## 12,13-EpOME

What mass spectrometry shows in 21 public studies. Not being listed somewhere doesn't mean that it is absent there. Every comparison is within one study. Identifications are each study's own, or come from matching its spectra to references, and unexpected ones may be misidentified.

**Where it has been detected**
- blood plasma (Homo sapiens) — 3 studies
- blood serum (Mus musculus) — 3 studies
- blood serum (Canis lupus familiaris) — 1 study
- blood plasma (Canis lupus familiaris) — 1 study
- HD11 cells (Gallus gallus) — 1 study
- feces (Homo sapiens) — 1 study
- nasal mucus (Homo sapiens) — 1 study
- feces (Mus musculus) — 1 study
- colon contents (Mus musculus) — 1 study
- skin wound (Mus musculus) — 1 study
- skin (Mus musculus) — 1 study
- colonic contents (Mus musculus) — 1 study
- liver (Mus musculus) — 1 study
- blood plasma (Mus musculus) — 1 study
- bronchoalveolar lavage fluid (Mus musculus) — 1 study
- bronchoalveolar lavage fluid (Mus musculus with Influenza A virus) — 1 study
- cecal contents (Mus musculus) — 1 study
- flower (Salix songarica) — 1 study
- leaf (Salix songarica) — 1 study

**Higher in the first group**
- blood plasma of patients with sepsis-associated acute kidney injury receiving continuous renal replacement therapy; 72 h of CRRT vs start of CRRT, in survivors: 2.2x (n=21)
- bronchoalveolar lavage fluid of C57BL/6 mice; influenza PR8 infection, 200 PFU (day 7) vs mock: 3.7x (n=10)
- bronchoalveolar lavage fluid of C57BL/6 mice; influenza PR8 infection (6 days) vs mock (PBS, 19 days): 50x (n=4)
- bronchoalveolar lavage fluid of C57BL/6 mice; influenza PR8 infection (9 days) vs mock (PBS, 19 days): 38x (n=4)
- bronchoalveolar lavage fluid of C57BL/6 mice; influenza PR8 infection (11 days) vs mock (PBS, 19 days): 5.5x (n=4)
- bronchoalveolar lavage fluid of C57BL/6 mice; influenza PR8 infection (13 days) vs mock (PBS, 19 days): 5.6x (n=3)
- bronchoalveolar lavage fluid of C57BL/6 mice; influenza PR8 infection (day 6) vs PBS mock: 5.2x (n=5)
- bronchoalveolar lavage fluid of C57BL/6 mice; influenza PR8 infection (day 9) vs PBS mock: 8.7x (n=5)
- bronchoalveolar lavage fluid of C57BL/6 mice; influenza PR8 infection (day 11) vs PBS mock (day 11): 1.6x (n=5)
- bronchoalveolar lavage fluid of C57BL/6 mice; influenza X31 day 7 vs mock (PBS, day 13): 2.6x (n=4)
- bronchoalveolar lavage fluid of C57BL/6 mice; influenza PR8 day 6 vs mock (PBS, day 13): 4.5x (n=4)
- bronchoalveolar lavage fluid of C57BL/6 mice; influenza PR8 day 9 vs mock (PBS, day 13): 6.4x (n=4)

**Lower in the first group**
- blood plasma of patients with sepsis-associated acute kidney injury receiving continuous renal replacement therapy; non-survivors vs survivors, at the start of CRRT: 4.6x (n=21)
- blood plasma of patients with sepsis-associated acute kidney injury receiving continuous renal replacement therapy; non-survivors vs survivors, after 72 h of CRRT: 25x (n=22)
- serum of male ApoE-/- mice fed a high-choline diet; nano-functionalized LGG (PDMF@LGG) vs saline, on high-choline diet: 2.2x (n=3)